# Negative-ion metabolites in roots of control zucchini (Cucurbita pepo) seedlings

Roots were taken from zucchini seedlings (cultivar Xinhu 105) kept for one day in continuously aerated plain water, the untreated control of a salt-stress experiment. Metabolites were measured by widely targeted LC-MS/MS, with each compound monitored through a predefined precursor-to-fragment transition. This list covers compounds detected as negative ions, which favours acids, sugar phosphates and anionic lipids.

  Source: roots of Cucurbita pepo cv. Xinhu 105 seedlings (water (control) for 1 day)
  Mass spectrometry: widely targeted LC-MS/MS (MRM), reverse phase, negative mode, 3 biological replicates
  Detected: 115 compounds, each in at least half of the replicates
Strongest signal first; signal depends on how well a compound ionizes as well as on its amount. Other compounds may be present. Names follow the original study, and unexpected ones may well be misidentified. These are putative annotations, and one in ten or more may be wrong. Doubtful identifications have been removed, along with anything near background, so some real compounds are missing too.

1. Isocitric acid
2. alpha-Linolenic acid (tentative)
3. Malic acid
4. DGMG 18:3 (tentative)
5. LPI 16:0
6. Succinic acid
7. Glutathione disulfide
8. Galactinol
9. 4-Hydroxybenzoic acid
10. 13-HOTrE
11. LPG 18:2
12. 4-(beta-D-Glucosyloxy)benzoic acid (tentative)
13. LPC 18:2
14. Xanthosine
15. MGMG 18:3
16. Sucrose (tentative)
17. Glutathione
18. UDP-galactose
19. 13-HODE (tentative)
20. 9-HODE (tentative)
21. Azelaic acid
22. Hexose disaccharide
23. Glucose 6-phosphate (tentative)
24. Quinic acid
25. FAD
26. Fumaric acid
27. Fructose 6-phosphate (tentative)
28. 2-Oxoglutaric acid
29. Uracil
30. p-Coumaroyl glucose
31. Inosine (tentative)
32. LPC 18:3
33. Citramalic acid
34. Raffinose (tentative)
35. 3-Hydroxy-3-methylglutaric acid
36. cis-Aconitic acid
37. 12-OPDA
38. 2-Isopropylmalic acid
39. 9,12,13-TriHOME
40. 2-Hydroxyisocaproic acid
41. Aspartic acid
42. 1-O-Feruloyl-beta-D-glucose (tentative)
43. LPG 18:1
44. 9,10,13-TriHOME
45. LPA 18:2
46. Orotic acid
47. Uridine
48. Sedoheptulose 7-phosphate
49. Glu-Leu
50. Chlorogenic acid (tentative)
51. DGMG 18:2
52. UMP
53. Galactose (tentative)
54. LPA 16:0
55. Fructose (tentative)
56. LPG 18:3
57. Pseudouridine
58. 3-Methyl-2-oxobutanoic acid
59. Ferulic acid (tentative)
60. Gluconic acid
61. Glucose (tentative)
62. LPA 16:0 (tentative)
63. 4-Hydroxybenzaldehyde
64. Stachyose
65. Dihydrophaseic acid glucoside
66. Tryptophan
67. MGMG 18:2
68. LPC 18:2 (tentative)
69. myo-Inositol
70. Protocatechuic acid (tentative)
71. N-Acetylglutamic acid
72. Hydroxy-methoxy cinnamic acid (tentative)
73. Indole-3-acetyl-aspartic acid
74. 3-Methyl-2-oxovaleric acid (tentative)
75. DGMG 18:1
76. Glycerophosphoinositol
77. Threonic acid
78. Xanthine
79. Ketoleucine
80. 2-Oxoadipic acid
81. ATP
82. Isocucurbitacin D (tentative)
83. LPG 16:0
84. Oxalic acid
85. Vanillic acid
86. UDP
87. 23,24-Dihydrocucurbitacin E
88. Phaseic acid
89. Abscisic acid glucose ester
90. Ribose
91. 1-O-Sinapoyl-beta-D-glucose
92. Arabinose (tentative)
93. Glyceric acid
94. Galacturonic acid
95. dCMP
96. Thr-Leu
97. Palmitic acid
98. UDP-glucuronic acid
99. Cysteine
100. NADP+
101. Jasmonic acid
102. Phenyllactic acid
103. Lactic acid
104. Trehalose 6-phosphate
105. 3-Ureidopropionic acid
106. Phosphoethanolamine
107. Digalactosylglycerol
108. Pyruvic acid
109. Jasmonoylisoleucine
110. Glu-Ala
111. 2-Oxobutanoic acid
112. Gly-Pro
113. Sinapic acid
114. Abscisic acid
115. Pyroglutamic acid

Organic acids of the TCA cycle lead the list, with isocitric, malic and succinic acid near the top. Galactinol and sucrose rank high among the sugars, alongside both reduced and oxidised glutathione, lysophospholipids, galactolipid-derived monoacylglycerols and linolenate-derived oxylipins such as 13-HOTrE. Cucurbitacins, the bitter triterpenoids of the gourd family, are detected lower down.